Sterol lipids in the midbrain of 6-week-old female C57BL/6J mice

Midbrain tissue from young adult female mice was dissected on ice and analysed for sterol lipids. Saponification released esterified sterols, which were then derivatized with picolinic acid and identified by combined retention time, collision cross-section, mass and MS/MS matching.

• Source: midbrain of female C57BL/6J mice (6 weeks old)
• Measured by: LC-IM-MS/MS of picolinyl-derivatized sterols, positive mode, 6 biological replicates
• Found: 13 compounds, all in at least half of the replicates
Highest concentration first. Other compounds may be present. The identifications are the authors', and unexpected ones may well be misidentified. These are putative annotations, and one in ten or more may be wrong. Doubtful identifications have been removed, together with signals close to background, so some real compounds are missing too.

Rank	Metabolite
1	Cholesterol
2	Desmosterol
3	Zymosterol
4	7-Dehydrocholesterol
5	Cholestanol
6	Campesterol
7	5,6alpha-Epoxycholesterol
8	24,25-Dihydrolanosterol
9	beta-Sitosterol
10	7-Ketocholesterol
11	Lanosterol
12	7alpha-Hydroxycholesterol
13	4beta-Hydroxycholesterol

The leading sterols after cholesterol are its synthesis precursors desmosterol, zymosterol and 7-dehydrocholesterol, followed by cholestanol, the saturated analogue of cholesterol. Dietary plant sterols campesterol and beta-sitosterol are present at low levels, consistent with limited passage of these compounds into the brain.